**Cholic acid**

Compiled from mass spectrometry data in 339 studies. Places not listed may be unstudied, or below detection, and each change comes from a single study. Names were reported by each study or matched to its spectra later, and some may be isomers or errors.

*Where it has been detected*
blood plasma (Homo sapiens) [41 studies]
blood serum (Mus musculus) [40 studies]
blood serum (Homo sapiens) [38 studies]
feces (Homo sapiens) [33 studies]
feces (Mus musculus) [31 studies]
liver (Mus musculus) [18 studies]
cecal contents (Mus musculus) [15 studies]
blood serum (Rattus norvegicus) [14 studies]
blood plasma (Mus musculus) [11 studies]
colon contents (Mus musculus) [8 studies]
urine (Homo sapiens) [7 studies]
blood serum (Bos taurus) [6 studies]
cecal contents (Gallus gallus) [5 studies]
blood plasma (Rattus norvegicus) [5 studies]
feces (Rattus norvegicus) [4 studies]
liver (Rattus norvegicus) [4 studies]
intestinal contents (Mus musculus) [3 studies]
heart (Mus musculus) [3 studies]
blood serum (Sus scrofa) [3 studies]
blood plasma (Bos taurus) [2 studies]
feces (Bos taurus) [2 studies]
rumen fluid (Bos taurus) [2 studies]
blood serum (Capra hircus) [2 studies]
meconium (Homo sapiens) [2 studies]
hepatocellular carcinoma (Mus musculus) [2 studies]
colon (Mus musculus) [2 studies]
liver (Oncorhynchus mykiss) [2 studies]
blood serum (Ovis aries) [2 studies]
esophagus (Rattus norvegicus) [2 studies]
cecal contents (Rattus norvegicus) [2 studies]
jejunal contents (Sus scrofa) [2 studies]
feces (Sus scrofa) [2 studies]
intestinal contents (Acrossocheilus fasciatus) [1 study]
liver (Bos grunniens) [1 study]
jejunum (Bos grunniens) [1 study]
jejunum (Bos grunniens with Escherichia coli) [1 study]
jejunum (Bos grunniens with Escherichia coli with Pediococcus pentosaceus) [1 study]
blood serum (Canis lupus familiaris) [1 study]
blood plasma (Canis lupus familiaris) [1 study]
blood plasma (Capra hircus) [1 study]
rectal contents (Capra hircus) [1 study]
feces (Cervus elaphus) [1 study]
intestinal contents (Cyprinus carpio) [1 study]
hindgut (Cyprinus carpio) [1 study]
hindgut (Cyprinus carpio with Aeromonas hydrophila) [1 study]
feces (Felis catus) [1 study]
blood plasma (Gallus gallus) [1 study]
cecum (Gallus gallus) [1 study]
liver (Gallus gallus) [1 study]
subcutaneous adipose tissue (Gallus gallus domesticus) [1 study]
umbilical cord blood (Homo sapiens) [1 study]
blood (Homo sapiens) [1 study]
dried blood spot (Homo sapiens) [1 study]
bronchial epithelial lining fluid (Homo sapiens) [1 study]
skin (Homo sapiens) [1 study]
patient-derived xenograft tumor (Homo sapiens with Mus musculus) [1 study]
ascending aorta (Homo sapiens) [1 study]
colorectum (Homo sapiens) [1 study]
follicular fluid (Homo sapiens) [1 study]
pancreas (Homo sapiens) [1 study]
feces (Manis javanica with Manis pentadactyla) [1 study]
cecal contents (Mus musculus with Clostridioides difficile) [1 study]
feces (Mus musculus with Romboutsia ilealis) [1 study]
enthesis interstitial fluid (Mus musculus) [1 study]
heart left ventricle (Mus musculus) [1 study]
jejunum (Mus musculus) [1 study]
bile (Mus musculus) [1 study]
gastrocnemius muscle (Mus musculus) [1 study]
intestine (Mus musculus) [1 study]
lung (Mus musculus) [1 study]
intestinal contents (Mus musculus with Escherichia coli) [1 study]
kidney (Mus musculus) [1 study]
visceral white adipose tissue (Mus musculus) [1 study]
placenta (Mus musculus) [1 study]
quadriceps muscle (Mus musculus) [1 study]
blood plasma (Oryctolagus cuniculus) [1 study]
blood plasma (Ovis aries) [1 study]
colonic contents (Ovis aries) [1 study]
feces (Ovis aries) [1 study]
feces (Panthera tigris altaica) [1 study]
ileal contents (Rattus norvegicus) [1 study]
intestinal contents (Rattus norvegicus) [1 study]
feces (Rhinolophus ferrumequinum) [1 study]
intestinal contents (Salmo salar) [1 study]
liver (Silurus meridionalis) [1 study]
jejunal contents (Sus scrofa with Limosilactobacillus reuteri) [1 study]
blood plasma (Sus scrofa) [1 study]
jejunum (Sus scrofa) [1 study]
jejunal contents (Sus scrofa with Limosilactobacillus vaginalis) [1 study]
ileum (Sus scrofa) [1 study]
feces (Taeniopygia guttata) [1 study]

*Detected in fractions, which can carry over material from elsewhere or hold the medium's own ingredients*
duodenum, mucus (Camelus bactrianus) [1 study]
jejunum, mucus (Camelus bactrianus) [1 study]
ileum, mucus (Camelus bactrianus) [1 study]

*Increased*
gallbladder bile of mice fed a Western diet | constant light vs normal light, both on a Western diet | 1.8× (n=3)
blood plasma of rats | monocrotaline-induced PAH vs solvent control | 4.7× (n=6)
human blood plasma | hepatocellular carcinoma vs healthy donors | 7.6× (n=35)
human blood plasma | benign hepatic lesions vs healthy donors | 3.9× (n=35)
blood serum of male C57BL/6 mice | high-fat diet (NAFLD) vs standard chow, 12 weeks | 6.2× (n=9)
serum of mice | gefitinib vs untreated, in NSCLC model | 1.8× (n=8)
portal vein serum of mice with western diet-induced MASH | constant light vs normal light, both on a Western diet | 29× (n=6)
blood serum of 24-week-old FVB mice | high-fat diet vs control diet, both wild type | 2.7× (n=6)
blood serum of 87-week-old female C57BL/6J mice | calorie restriction (fasted overnight) vs ad libitum feeding (not fasted) | 6.4× (n=8)
blood serum of 87-week-old female C57BL/6J mice | calorie restriction in two meals (fasted overnight) vs ad libitum feeding (not fasted) | 3.6× (n=8)
cecal contents of female C57BL/6N mice | DSS-induced colitis vs normal control | 7.4× (n=6)
caecal content of male C57BL/6J mice | high-fat diet vs normal diet, 12 h | 5.7× (n=5)
caecal content of male C57BL/6J mice | high-fat diet vs normal diet, 56 days | 9.2× (n=7)
caecal content of male C57BL/6J mice | antibiotics vs untreated, both on high-fat diet for 56 days | 6.2× (n=7)
caecal content of male C57BL/6J mice | bile acid supplementation vs none, both on normal diet for 56 days | 7.9× (n=7)
colonic contents of mice | vancomycin vs none, both with DHA | 3.5× (n=6)
cultures of Lactobacillus reuteri GZ-1 in MRS medium | taurocholic acid (100 µM, 72 h) vs no bile acid | 580× (n=6)
feces of female mice | oncolytic VSVΔ51 injection vs PBS | 26× (n=4)
feces of human infants at risk of allergy | 6 months vs baseline (under 16 weeks), vaginally delivered non-allergic infants | 2.1× (n=39)
feces of male C57BL/6 mice | doxorubicin (5 mg/kg weekly, 5 weeks) vs saline | 2.5× (n=8)
feces of mice | fecal microbiota transplantation vs none after antibiotics, both PRV-infected (2 dpi) | 13× (n=4)
feces of Gansu red deer (Cervus elaphus kansuensis) | wild vs captive red deer | 1.8× (n=6)
human feces | inflammatory bowel disease vs healthy controls | 9.4× (n=43)
liver of male C57BL/6J mice | calorie restriction vs chow diet ad libitum (12 weeks) | 5.7× (n=8)

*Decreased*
blood plasma of 12-week-old C57BL/6J mice | TDP-43 ALS model vs wild type | 8.9× (n=8)
blood serum of male C57BL/6 mice | A. muciniphila and L. johnsonii extracellular vesicles vs none, both with ochratoxin A | 4× (n=6)
blood serum of LPS-treated mice | high-fat diet vs normal diet, both with LPS | 7.1× (n=6)
human blood serum | stage IV clear cell RCC vs healthy controls | 2.7× (n=24)
blood serum of female C57BL/6 mice | broad-spectrum antibiotics vs untreated, both uninfected | 2.7× (n=6)
blood serum of adults | end-stage renal disease vs healthy | 2.8× (n=68)
cecal contents of C57 mice | DSS-induced colitis vs healthy control | 2.4× (n=8)
cecal contents of female C57BL/6N mice | Lactobacillus xujianguonis HT111-2 vs no treatment, both with DSS colitis | 18× (n=6)
cecal contents of female C57BL/6N mice | Lactobacillus xujianguonis 06-2 vs no treatment, both with DSS colitis | 8.3× (n=6)
cecal contents of male C57BL/6J mice | prior calorie restriction vs prior chow diet, both followed by 4 weeks of high-fat diet | 5.9× (n=8)
colon tissue of male C57BL/6 mice | DSS-induced colitis vs healthy control | 8.8× (n=6)
colonic contents of mice | antibiotic cocktail vs none, both with DHA | 5.8× (n=6)
feces of mice | cefoperazone in drinking water vs clean water | 3.9× (n=5)
feces of female C57BL/6J mice | vancomycin vs saline, day 7 | 33× (n=5)
feces of mice | non-absorbable antibiotics vs saline, both after total lung irradiation | 1.9× (n=6)
feces of human infants | cholestatic jaundice vs healthy | 28× (n=16)
feces of human infants | cholestatic jaundice vs impaired hepatic function | 43× (n=25)
stool from human adults | constipation-predominant IBS vs healthy control, baseline stool | 3.9× (n=22)
feces of mice | pseudorabies virus infection (2 dpi) vs uninfected | 2.4× (n=4)
feces of mice | antibiotic treatment vs none, both PRV-infected (2 dpi) | 49× (n=4)
feces of male Sprague-Dawley rats | ANIT-induced cholestasis vs vehicle control | 4× (n=6)
feces of male BALB/c mice | paeonol 50 mg/kg vs vehicle, both with 3% DSS colitis | 3.3× (n=7)
jejunal contents of neonatal piglets | oral L. vaginalis strain 244 vs PEDV infection alone | 3.8× (n=3)
liver of C57BL/6 mice | high-fat high-sucrose diet vs low-fat low-sucrose diet | 3.6× (n=8)